## Fecal bile acids in human infants with cholestatic jaundice, impaired hepatic function, or good health

Fecal bile acids were quantified by targeted tandem mass spectrometry in three groups of infants. The first group had cholestatic jaundice, defined by raised direct bilirubin. The second had impaired hepatic function, meaning raised AST and ALT with normal bilirubin. The third was healthy. In cholestasis, bile flow from the liver to the intestine is reduced, and this limits how much bile acid reaches the gut for bacteria to modify.

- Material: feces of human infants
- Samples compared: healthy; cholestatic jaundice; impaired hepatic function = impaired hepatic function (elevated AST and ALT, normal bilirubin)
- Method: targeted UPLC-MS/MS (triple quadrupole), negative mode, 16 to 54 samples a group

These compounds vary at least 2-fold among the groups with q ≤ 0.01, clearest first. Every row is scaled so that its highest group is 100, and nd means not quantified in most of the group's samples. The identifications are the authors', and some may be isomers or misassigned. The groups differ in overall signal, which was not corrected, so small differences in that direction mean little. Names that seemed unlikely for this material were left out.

- 7-Dehydrocholic acid [healthy = 100, cholestatic jaundice = <1, impaired hepatic function = 91]
- beta-Muricholic acid [healthy = 100, cholestatic jaundice = <1, impaired hepatic function = 65]
- Hyocholic acid [healthy = 28, cholestatic jaundice = 1, impaired hepatic function = 100]
- Norcholic acid [healthy = 100, cholestatic jaundice = 2, impaired hepatic function = 21]
- Cholic acid [healthy = 71, cholestatic jaundice = 3, impaired hepatic function = 100]
- 3-Oxocholic acid [healthy = 100, cholestatic jaundice = 1, impaired hepatic function = 30]
- 7-Ketolithocholic acid [healthy = 100, cholestatic jaundice = 1, impaired hepatic function = 76]
- Allocholic acid [healthy = 93, cholestatic jaundice = 2, impaired hepatic function = 100]
- Ursocholic acid [healthy = 100, cholestatic jaundice = <1, impaired hepatic function = 11]
- alpha-Muricholic acid [healthy = 100, cholestatic jaundice = 2, impaired hepatic function = 70]
- omega-Muricholic acid [healthy = 100, cholestatic jaundice = 3, impaired hepatic function = 26]
- Glycocholic acid [healthy = 100, cholestatic jaundice = 5, impaired hepatic function = 64]
- Tauro-omega-muricholic acid [healthy = 66, cholestatic jaundice = 6, impaired hepatic function = 100]
- Taurocholic acid [healthy = 100, cholestatic jaundice = 4, impaired hepatic function = 30]
- Lithocholic acid 3-sulfate [healthy = 10, cholestatic jaundice = 9, impaired hepatic function = 100]
- Deoxycholic acid [healthy = 63, cholestatic jaundice = 10, impaired hepatic function = 100]
- Taurohyocholic acid [healthy = 60, cholestatic jaundice = 19, impaired hepatic function = 100]
- Ursodeoxycholic acid [healthy = 100, cholestatic jaundice = 16, impaired hepatic function = 28]

Almost every bile acid is lowest in the cholestatic group, in many cases at a few percent or less of its highest level. Most peak in healthy infants. Hyocholic acid, cholic acid, allocholic acid, deoxycholic acid, lithocholic acid 3-sulfate, tauro-omega-muricholic acid and taurohyocholic acid instead peak in the group with impaired hepatic function.